# Metabolites in serum of control male Sprague-Dawley rats, negative-ion LC-MS

Serum was taken from the abdominal aorta of anaesthetised male Sprague-Dawley rats that served as controls in a study of monosodium urate-induced gouty arthritis and moxibustion. Instead of urate crystals, these rats received saline injected into the right ankle. They also went through the same handling as the moxibustion groups, but without the heat treatment. Small molecules were extracted with acetonitrile-methanol and profiled by reverse-phase UHPLC-MS in negative-ion mode.

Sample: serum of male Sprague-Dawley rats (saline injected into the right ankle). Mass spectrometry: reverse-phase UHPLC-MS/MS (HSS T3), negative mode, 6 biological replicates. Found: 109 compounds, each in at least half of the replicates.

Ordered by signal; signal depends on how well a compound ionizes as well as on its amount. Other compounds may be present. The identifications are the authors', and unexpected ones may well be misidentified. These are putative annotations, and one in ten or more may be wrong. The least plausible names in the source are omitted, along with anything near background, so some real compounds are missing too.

1. PC 18:0_20:4
2. LPC 18:0
3. 12-HETE
4. LPC 16:0
5. LPE 18:0
6. LPC 18:2
7. Phenol sulfate
8. Isocitric acid
9. LPC 22:6
10. PC 18:0_22:6
11. LPE 16:0
12. LPE 18:2
13. Citric acid
14. Tryptophan
15. 4-Ethylphenyl sulfate
16. LPC 18:1
17. Uric acid
18. Indoxyl sulfate
19. Hippuric acid
20. 3-Methyl-2-oxovaleric acid
21. LPE 20:4
22. Docosahexaenoic acid
23. LPC 17:0
24. LPI 18:0
25. Glycocholic acid
26. Pantothenic acid
27. LPE 18:1
28. SM 34:2;O2
29. 7-Ketodeoxycholic acid
30. PE P-18:0/20:4
31. LPE 22:6
32. LPC 20:5
33. Taurochenodeoxycholic acid
34. p-Cresol sulfate
35. LPC 18:3
36. Malic acid
37. LPC 20:2
38. Phenylalanine
39. PE P-16:0/22:5
40. Cer 18:1;O2/24:1
41. Tyrosine
42. LPC 20:0
43. LPE 17:0
44. LPC O-16:0
45. Methylmalonic acid
46. 3-Hydroxybutyric acid
47. PE 16:0_22:6
48. Glycochenodeoxycholic acid
49. Chenodeoxycholic acid
50. Succinic acid
51. 3-Hydroxyisobutyric acid
52. 2-Oxoglutaric acid
53. Allantoin
54. N-Acetylmethionine
55. Cer 18:1;O2/16:0
56. PC P-16:0_18:1
57. 9-HODE
58. PC O-16:1/20:4
59. Glyceric acid
60. Adrenic acid
61. Azelaic acid
62. Hydroxyphenylacetylglycine
63. 4-Hydroxyphenyllactic acid
64. Glutamine
65. Hexadecanedioic acid
66. LPC P-16:0
67. Deoxycholic acid
68. Glutamic acid
69. 4-Pyridoxic acid
70. 3-Hydroxy-3-methylglutaric acid
71. Taurine
72. LPC O-18:0
73. LPE 16:1
74. 3-(3-Hydroxyphenyl)propanoic acid
75. Xanthosine
76. Docosapentaenoic acid
77. PC P-18:1_20:4
78. 12-HHTrE
79. Citrulline
80. N-Acetyltryptophan
81. SM 18:1;O2/22:1
82. N-Acetylneuraminic acid
83. Histidine
84. N-Acetylleucine
85. Lithocholic acid
86. N-Acetylphenylalanine
87. 5-Acetamidovaleric acid
88. N-Acetyltyrosine
89. Creatine
90. Aconitic acid
91. EPA
92. Threonine
93. Glycolic acid
94. Riboflavin
95. 1-Methyladenosine
96. Uridine
97. Deoxyuridine
98. Serine
99. Isovalerylglycine
100. Glutaric acid
101. Enterolactone
102. Phenylacetylglutamine
103. 14,15-DiHETrE
104. Daidzein
105. N-Acetylaspartic acid
106. Indole-3-propionic acid
107. Xanthurenic acid
108. Ala-Glu
109. Inosine

Glycerophospholipids, especially lysophosphatidylcholines and lysophosphatidylethanolamines, lead the list, alongside microbial-host co-metabolites such as phenol sulfate, indoxyl sulfate, p-cresol sulfate and hippuric acid. 12-HETE ranks high. It is made by platelet 12-lipoxygenase, and serum is prepared by letting blood clot, so its level partly reflects sample handling. Allantoin is detected alongside uric acid, consistent with rats carrying a functional uricase.